Saccharomyces cerevisiae metabolites 12 hours after re-feeding versus day 6 of stationary phase, analog-sensitive PKA strain without inhibitor

Yeast cells were grown in synthetic medium and kept in stationary phase for six days, then re-fed with fresh medium so that they resumed growth. The strain carries analog-sensitive protein kinase A catalytic subunits, which can be blocked selectively with a bulky ATP-analog inhibitor. In this comparison no inhibitor was given, so both groups show the normal metabolic response to leaving starvation-induced quiescence. Cells were collected by filtration and extracted in cold solvent.

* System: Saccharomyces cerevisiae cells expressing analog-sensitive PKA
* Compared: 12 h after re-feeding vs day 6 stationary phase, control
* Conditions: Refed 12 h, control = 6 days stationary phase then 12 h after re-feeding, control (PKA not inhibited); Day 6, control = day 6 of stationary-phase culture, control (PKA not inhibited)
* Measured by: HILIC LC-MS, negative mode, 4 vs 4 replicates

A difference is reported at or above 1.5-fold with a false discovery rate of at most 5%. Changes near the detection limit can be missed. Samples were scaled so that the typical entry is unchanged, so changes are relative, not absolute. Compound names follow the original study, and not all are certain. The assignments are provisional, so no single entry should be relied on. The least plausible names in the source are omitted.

Of 61 compounds compared, 2 were higher and 6 lower in “Refed 12 h, control” than in “Day 6, control”.

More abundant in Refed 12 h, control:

| metabolite | fold | same direction in |
| --- | --- | --- |
| Pyridoxine | 3.1× | 4/4 |
| Isoleucine | 1.9× | 4/4 |

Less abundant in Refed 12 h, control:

| metabolite | fold | same direction in |
| --- | --- | --- |
| N-Acetylornithine | 58× | 4/4 |
| Asparagine | 24× | 4/4 |
| AMP | 20× | 4/4 |
| Dihydrouracil | 13× | 4/4 |
| 2-Isopropylmalic acid | 9.5× | 4/4 |
| 3-Methyl-2-oxovaleric acid | 3.7× | 4/4 |

Intermediates of amino acid synthesis are lower after re-feeding, among them N-acetylornithine from the arginine pathway, 2-isopropylmalate from the leucine pathway and 3-methyl-2-oxovalerate, the keto-acid precursor of isoleucine, while isoleucine itself is higher. AMP and asparagine are also much lower in the re-fed cells. Pyridoxine is an ingredient of synthetic yeast media, so its rise may partly reflect the fresh medium rather than synthesis by the cells.